**UDP-N-acetylgalactosamine**

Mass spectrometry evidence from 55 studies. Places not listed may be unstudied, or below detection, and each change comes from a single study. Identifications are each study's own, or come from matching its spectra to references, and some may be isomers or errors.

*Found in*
liver (Mus musculus) [3 studies]
hippocampus (Mus musculus) [3 studies]
brain (Mus musculus) [2 studies]
heart (Mus musculus) [2 studies]
salivary gland (Aedes aegypti) [1 study]
liver (Aquarana catesbeiana) [1 study]
Malpighian tubules (Bombyx mori) [1 study]
jejunum (Bos grunniens) [1 study]
jejunum (Bos grunniens with Escherichia coli) [1 study]
jejunum (Bos grunniens with Escherichia coli with Pediococcus pentosaceus) [1 study]
ovary (Capra hircus) [1 study]
uterus (Capra hircus) [1 study]
Vero cells (Chlorocebus aethiops) [1 study]
intestine (Danio rerio) [1 study]
epidermis (Epinephelus fuscoguttatus x Epinephelus lanceolatus) [1 study]
cecum (Gallus gallus) [1 study]
subcutaneous adipose tissue (Gallus gallus domesticus) [1 study]
HEK293 cells (Homo sapiens) [1 study]
HONE-1 cells (Homo sapiens) [1 study]
colorectal tumor (Homo sapiens) [1 study]
HCT116 cells (Homo sapiens) [1 study]
HK-2 cells (Homo sapiens) [1 study]
diabetic foot ulcer (Homo sapiens with Staphylococcus aureus) [1 study]
breast milk (Homo sapiens) [1 study]
skin fibroblasts (Homo sapiens) [1 study]
pluripotent stem cells (Homo sapiens) [1 study]
definitive endoderm (Homo sapiens) [1 study]
Hep3B cells (Homo sapiens) [1 study]
podocytes (Homo sapiens) [1 study]
Calu-3 cells (Homo sapiens) [1 study]
cultured cells (Klebsiella pneumoniae) [1 study]
colon (Macaca fascicularis) [1 study]
chondrocytes (Mus musculus) [1 study]
enthesis interstitial fluid (Mus musculus) [1 study]
brown adipocytes (Mus musculus) [1 study]
placenta (Mus musculus) [1 study]
stomach (Mus musculus) [1 study]
tumor-associated macrophages (Mus musculus) [1 study]
heart left ventricle (Mus musculus) [1 study]
RAW264.7 cells (Mus musculus) [1 study]
MC3T3-E1 cells (Mus musculus) [1 study]
colon (Mus musculus) [1 study]
cecal contents (Mus musculus) [1 study]
NIH-3T3 cells (Mus musculus) [1 study]
forebrain (Mus musculus with Toxoplasma gondii) [1 study]
entorhinal cortex (Mus musculus) [1 study]
primary visual cortex (Mus musculus) [1 study]
articular cartilage (Mus musculus) [1 study]
longissimus dorsi muscle (Oryctolagus cuniculus) [1 study]
mycelium (Penicillium italicum) [1 study]
esophagus (Rattus norvegicus) [1 study]
myocardium (Rattus norvegicus) [1 study]
liver (Silurus meridionalis) [1 study]
cultured cells (Streptococcus pneumoniae) [1 study]
jejunum (Sus scrofa) [1 study]
larva (Thitarodes xiaojinensis with Ophiocordyceps sinensis) [1 study]
cultured cells (microbial community) [1 study]

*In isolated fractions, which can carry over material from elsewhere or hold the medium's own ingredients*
PANC-1 cells, culture medium (Homo sapiens) [1 study]
cultured cells, culture medium (Limosilactobacillus fermentum) [1 study]

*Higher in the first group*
spxB mutant vs wild type — Streptococcus pneumoniae D39 cells grown in chemically defined medium — 7.1-fold (n=6)
spxB lctO double mutant vs wild type — Streptococcus pneumoniae D39 cells grown in chemically defined medium — 6.8-fold (n=6)

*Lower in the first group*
6400 µmol/L uric acid (48 h) vs plain MRS medium — conditioned MRS culture medium of Limosilactobacillus fermentum strain M5e grown anaerobically — 1.8-fold (n=3)
definitive endoderm vs pluripotent stem cells, wild type — definitive endoderm cells differentiated from human pluripotent stem cells vs human pluripotent stem cells — 1.7-fold (n=8)
chronic unpredictable mild stress (4 weeks) vs unstressed control — hippocampus of male C57BL/6J mice — 2.2-fold (n=6)
embryonic day 19.5 vs 15.5 — placenta of mouse embryos in late gestation — 1.8-fold (n=6)